Targeted negative-mode metabolites in urine of vehicle-treated female C57BL/6 mice

Young female C57BL/6 mice were given sesame oil, the vehicle used for the dioxin TCDD, by oral gavage every four days. Urine was collected over two hours on day 26 without access to food or water. A targeted triple-quadrupole panel was run in negative ion mode, so it mainly covers organic acids, nucleotides and related polar metabolites, with amino acids measured after derivatization.

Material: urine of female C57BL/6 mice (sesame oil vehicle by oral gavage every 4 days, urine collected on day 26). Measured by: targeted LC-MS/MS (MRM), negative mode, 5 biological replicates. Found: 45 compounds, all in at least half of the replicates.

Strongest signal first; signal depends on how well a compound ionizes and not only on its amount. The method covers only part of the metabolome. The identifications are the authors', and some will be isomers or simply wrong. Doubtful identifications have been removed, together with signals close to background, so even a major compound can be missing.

* Citric acid
* Malic acid
* Pantothenic acid
* 4-Pyridoxic acid
* Xanthurenic acid
* Uric acid
* Kynurenic acid
* Taurine
* 2-Oxoglutaric acid
* Glutaric acid
* N-Acetylalanine
* Isocitric acid
* Succinic acid  detected in 4 of 5
* Hydroxyisocaproic acid
* Gluconic acid
* Lactic acid
* Indole-3-carboxylic acid
* 2-Aminoadipic acid
* Orotic acid
* Aconitic acid
* Phenylpyruvic acid
* 4-Hydroxycinnamic acid
* 3-Methyl-2-oxobutanoic acid
* myo-Inositol
* cAMP
* Phenyllactic acid
* Xanthine
* Glycolic acid
* Allantoin
* Quinolinic acid
* Tyrosine
* Pyruvic acid
* Hypoxanthine
* Acetoacetic acid
* Citrulline  detected in 3 of 5
* Pyroglutamic acid
* Glucuronic acid
* 3-Methylxanthine
* Glyceric acid
* Fumaric acid
* Deoxycholic acid
* Glutamic acid
* Ascorbic acid
* Hydrocinnamic acid
* Aspartic acid  detected in 3 of 5

Citric and malic acid lead the list, followed by vitamin-derived acids such as pantothenic and 4-pyridoxic acid. Tryptophan breakdown products, including xanthurenic and kynurenic acid, also rank high. Urea and creatinine fall outside this panel, so the list does not cover the main solutes of urine.